== Targeted plasma metabolite panel in people with paroxysmal atrial fibrillation (Homo sapiens) ==

EDTA plasma was collected from hospitalized patients with paroxysmal atrial fibrillation at two hospitals in Chongqing, China. None had received anticoagulants in the preceding week. In paroxysmal atrial fibrillation, episodes of the arrhythmia end within about a week, on their own or with treatment, and some patients later progress to the persistent form. Concentrations were measured with a targeted LC-MS/MS panel that uses 3-nitrophenylhydrazine derivatization and covers amino acids, organic and short-chain acids, free fatty acids, acylcarnitines and bile acids.

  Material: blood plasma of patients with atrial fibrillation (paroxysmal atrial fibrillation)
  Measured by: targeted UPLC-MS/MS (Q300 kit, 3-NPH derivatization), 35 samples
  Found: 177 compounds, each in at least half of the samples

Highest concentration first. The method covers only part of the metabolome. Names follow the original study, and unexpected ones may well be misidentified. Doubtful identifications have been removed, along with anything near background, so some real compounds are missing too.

  Lactic acid
  Glutamine
  Alanine
  Valine
  Glycine
  Lysine
  Proline
  Citric acid
  Leucine
  Pyruvic acid
  Carnitine
  Serine
  Oleic acid
  Ornithine
  Acetic acid
  Histidine
  Arginine
  Linoleic acid
  Isoleucine
  Phenylalanine
  Threonine
  Tyrosine
  3-Hydroxybutyric acid
  Tryptophan
  2-Hydroxybutyric acid
  Ketoleucine
  Asparagine
  Pyroglutamic acid
  3-Methyl-2-oxovaleric acid
  Citrulline
  Creatine
  2-Aminobutyric acid
  3-Methyl-2-oxobutanoic acid
  Methionine
  Glutamic acid
  beta-Alanine: detected in 33 of 35
  Hydroxypropionic acid
  CAR 2:0
  Caprylic acid
  Glycolic acid
  Isocitric acid
  alpha-Linolenic acid
  2-Oxoglutaric acid
  Palmitoleic acid: detected in 29 of 35
  2-Hydroxy-3-methylbutyric acid
  4-Hydroxyproline
  Sarcosine
  1-Methylhistidine
  Malic acid
  Gluconolactone
  Dimethylglycine
  Homoserine
  Succinic acid
  Fructose
  Aspartic acid
  Phenylacetic acid
  Acetylglycine
  1-Methylnicotinamide
  Adrenic acid
  5-Aminolevulinic acid
  Glutaconic acid
  S-Methylcysteine
  Threonic acid
  Erythronic acid
  Hippuric acid
  Phenylacetylglutamine
  Hexose disaccharide
  Isobutyric acid
  Methylmalonic acid
  N-Acetylserine
  Caproic acid
  Guanidoacetic acid
  Kynurenine
  Butyric acid
  Propionic acid
  Glyceric acid
  Arachidonic acid
  Myristic acid
  Valeric acid: detected in 33 of 35
  Docosahexaenoic acid
  CAR 3:0
  AMP
  Rhamnose
  Ribulose
  Glycochenodeoxycholic acid
  Pipecolic acid
  N-Acetylneuraminic acid
  Fumaric acid
  CAR 3:0;DC
  Indole-3-acetic acid
  FA 22:5
  2-Methylbutyric acid
  Isovaleric acid
  Methylmalonylcarnitine
  2-Hydroxyisobutyric acid
  Indole-3-propionic acid
  Hydroxyphenyllactic acid
  Xylulose
  Capric acid
  Benzoic acid
  Indolelactic acid
  gamma-Linolenic acid
  gamma-Glu-Ala
  Galactonic acid
  N-Acetylaspartic acid
  2-Hydroxyglutaric acid
  Phenylpyruvic acid
  2-Hydroxycaproic acid
  CAR 18:1
  Homocitrulline
  Homovanillic acid
  GABA
  FA 17:1: detected in 33 of 35
  Crotonic acid
  Linoelaidic acid
  Glucaric acid
  Glycochenodeoxycholic acid 3-sulfate
  Dihomo-gamma-linolenic acid
  Palmitelaidic acid: detected in 33 of 35
  Picolinic acid
  Pentadecanoic acid: detected in 33 of 35
  CAR 10:0
  4-Hydroxyphenylacetic acid
  Isocaproic acid
  CAR 18:2
  Chenodeoxycholic acid
  Nicotinic acid
  Sulfolithocholylglycine
  Glutaric acid: detected in 34 of 35
  Docosapentaenoic acid
  CAR 4:0
  3-Hydroxyisovaleric acid
  Glycocholic acid
  CAR 8:0
  CAR 16:0
  Phenyllactic acid
  Glycodeoxycholic acid
  Azelaic acid
  Myristoleic acid: detected in 32 of 35
  CAR 5:0
  Malonic acid
  Hydrocinnamic acid
  Glycodeoxycholic acid 3-sulfate: detected in 34 of 35
  Adipic acid: detected in 29 of 35
  5Z-Dodecenoic acid
  EPA
  Tartaric acid
  Taurochenodeoxycholic acid
  Glycoursodeoxycholic acid
  CAR 6:0
  CAR 12:0
  10Z-Nonadecenoic acid: detected in 33 of 35
  Methylsuccinic acid: detected in 33 of 35
  Cholic acid
  Salicyluric acid: detected in 29 of 35
  2-Methylbutyrylcarnitine
  Gly-Pro: detected in 31 of 35
  Glutarylcarnitine
  4-Methylhexanoic acid
  Pimelic acid
  Sebacic acid
  Ursodeoxycholic acid: detected in 28 of 35
  2-Oxoadipic acid
  3-(3-Hydroxyphenyl)-3-hydroxypropanoic acid: detected in 34 of 35
  CAR 18:0
  12-Hydroxystearic acid: detected in 33 of 35
  Citramalic acid: detected in 31 of 35
  3-Hydroxyisovalerylcarnitine
  FA 13:0
  Taurocholic acid: detected in 34 of 35
  CAR 14:0
  Methylglutaric acid: detected in 34 of 35
  Suberic acid: detected in 31 of 35
  Mandelic acid: detected in 34 of 35
  Norcholic acid: detected in 32 of 35
  Lithocholic acid 3-sulfate: detected in 33 of 35
  Imidazolepropionic acid: detected in 34 of 35

Lactic acid ranks first, followed by glutamine, alanine and valine, with free oleic and linoleic acid the leading long-chain fatty acids. Blood was kept at 4 °C for up to five hours before plasma was separated, which can shift glycolytic products such as lactate and pyruvate. The patients were elderly, often had comorbidities such as hypertension, and their medications were not controlled for.